DG 34:1

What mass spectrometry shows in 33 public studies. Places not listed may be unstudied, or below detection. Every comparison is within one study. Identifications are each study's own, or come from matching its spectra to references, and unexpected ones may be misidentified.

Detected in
blood plasma (Homo sapiens) | 4 studies
liver (Mus musculus) | 3 studies
heart (Mus musculus) | 2 studies
seedling (Arabidopsis thaliana) | 1 study
seed (Chenopodium album) | 1 study
seed (Chenopodium formosanum) | 1 study
seed (Chenopodium quinoa) | 1 study
cultured cells (Escherichia coli) | 1 study
blood (Homo sapiens) | 1 study
skeletal muscle (Homo sapiens) | 1 study
heart left ventricle (Homo sapiens) | 1 study
neuroblastoma PDX-derived organoid cells (Homo sapiens) | 1 study
breast milk (Homo sapiens) | 1 study
blood serum (Homo sapiens) | 1 study
gingiva (Homo sapiens) | 1 study
THP-1 macrophages (Homo sapiens) | 1 study
OVCAR-8 cells (Homo sapiens) | 1 study
gastrocnemius muscle (Mus musculus) | 1 study
C2C12 cells (Mus musculus) | 1 study
inner ear (Mus musculus) | 1 study
brown adipose tissue (Mus musculus) | 1 study
liver (Rattus norvegicus) | 1 study
cultured cells (Saccharomyces cerevisiae) | 1 study
cultured cells (Schizosaccharomyces pombe) | 1 study
blood serum (Sus scrofa) | 1 study
leaf (Zea mays) | 1 study

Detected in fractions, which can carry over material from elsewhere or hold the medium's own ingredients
BV-2 cells, culture medium (Mus musculus) | 1 study
brain, synaptic junctions (Mus musculus) | 1 study
hepatocytes, lipid droplets (Mus musculus) | 1 study
brain, crude synaptosomal fraction (Rattus norvegicus) | 1 study
brain, synaptosomes (Rattus norvegicus) | 1 study
brain, synaptic junctions (Rattus norvegicus) | 1 study

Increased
brown adipocyte-like differentiation (96 h) vs undifferentiated, wild type [mouse C2C12 cells]: 2× (n=3)
hepatocyte PGC-1α4 overexpression vs Alb-Cre control, females on MASLD diet [liver of female mice fed a high-fat, high-fructose, cholesterol-rich diet]: 1.9× (n=10)

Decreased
TOFA (8 h) vs DMSO [SV40 large T-immortalized mouse embryonic fibroblasts]: 3.9× (n=3)
TOFA plus erastin vs erastin alone (8 h) [SV40 large T-immortalized mouse embryonic fibroblasts]: 3.1× (n=3)
ahp2,3,5 triple mutant vs wild type, both 200 mM NaCl for 24 h [whole 11-day-old Arabidopsis thaliana seedlings grown on agar plates]: 1.7× (n=5)
arr1,10,12 triple mutant vs wild type, both 200 mM NaCl for 24 h [whole 11-day-old Arabidopsis thaliana seedlings grown on agar plates]: 1.9× (n=5)